## Small molecules in differentiated human HepaRG liver cells after 24 h of solvent control treatment (negative ion mode)

HepaRG is a human hepatic progenitor cell line that, after two weeks of culture and two weeks in DMSO, differentiates into a mix of hepatocyte-like and biliary-like cells with many liver functions. These cells were given 0.1% DMSO for 24 hours as the solvent control in a study of the pesticide tebufenpyrad. They were then washed and lysed in a detergent buffer containing glycerol, and extracts were profiled by reversed-phase liquid chromatography–mass spectrometry in negative ion mode.

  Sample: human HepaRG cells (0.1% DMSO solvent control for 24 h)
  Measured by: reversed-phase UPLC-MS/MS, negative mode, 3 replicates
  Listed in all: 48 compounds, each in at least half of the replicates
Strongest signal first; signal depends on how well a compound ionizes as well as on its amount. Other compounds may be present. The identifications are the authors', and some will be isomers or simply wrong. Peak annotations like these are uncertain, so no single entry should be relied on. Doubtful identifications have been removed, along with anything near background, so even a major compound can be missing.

1. LPE 20:4 (tentative)
2. Glucose
3. LPE 18:0
4. LPE 18:2 (tentative)
5. PE 18:0_20:4
6. Glutamic acid
7. LPE 18:1
8. LPE 16:0
9. N-Acetylaspartic acid
10. Threonic acid
11. Gluconic acid
12. Hypoxanthine
13. 2-Hydroxypalmitic acid
14. Ribonic acid
15. 3-Hydroxy-3-methylglutaric acid
16. 2-Hydroxyglutaric acid
17. Inosine
18. 3-Hydroxydecanoic acid
19. Glucuronic acid
20. Glycochenodeoxycholic acid
21. LPG 18:1 (tentative)
22. Palmitic acid
23. 3-Hydroxydodecanoic acid
24. 7alpha-Hydroxy-3-oxo-4-cholestenoic acid
25. Uracil
26. LPS 18:1
27. Taurodeoxycholic acid
28. 2-Oxoglutaric acid
29. Glycerophosphoglycerol
30. 2-Hydroxystearic acid
31. Citric acid
32. Glutathione
33. Glutathione disulfide
34. Hexadecanedioic acid
35. Glyceric acid
36. Adenosine
37. 3-Hydroxyisovaleric acid
38. EPA
39. Sedoheptulose
40. LPE P-16:0 (tentative)
41. Arachidonic acid
42. Glutaric acid
43. Erythritol
44. His-Pro
45. Hippuric acid
46. Uric acid
47. PI 18:1_20:4 (tentative)
48. Met-Gln

Lysophosphatidylethanolamines with arachidonoyl, stearoyl and linoleoyl chains rank high, alongside glucose, glutamic acid and N-acetylaspartic acid. Conjugated bile acids such as glycochenodeoxycholic and taurodeoxycholic acid are also detected. The cells were grown in medium containing fetal calf serum, so some compounds may partly come from the medium.